**Fecal metabolites in DSS-induced colitis versus healthy mice (negative-ion LC-MS)**

Mice were given dextran sulfate sodium (DSS) to induce colitis, and their fecal metabolites were compared with those of healthy mice. DSS damages the colonic epithelium and causes inflammation resembling ulcerative colitis, including diarrhoea, bleeding and disruption of the gut microbiota. Metabolites were profiled by untargeted reverse-phase LC-MS in negative ion mode.

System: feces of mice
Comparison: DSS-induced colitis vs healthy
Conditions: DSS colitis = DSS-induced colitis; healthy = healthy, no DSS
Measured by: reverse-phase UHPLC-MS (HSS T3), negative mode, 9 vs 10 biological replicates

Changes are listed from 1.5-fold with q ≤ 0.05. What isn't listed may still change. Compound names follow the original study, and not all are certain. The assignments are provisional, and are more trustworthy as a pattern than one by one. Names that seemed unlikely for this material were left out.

Of 187 compounds tested, none was higher and 3 lower in “DSS colitis” than in “healthy”.

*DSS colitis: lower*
Glycerophosphoinositol: 29x, 9/9 agree
Ala-Ser: 15x, 9/9 agree
Adenine: 9x, 9/9 agree

Glycerophosphoinositol, the dipeptide Ala-Ser and adenine are all lower in feces from colitic mice. DSS colitis also changes food intake, stool water and the microbial community, so fecal differences need not come from host inflammation directly.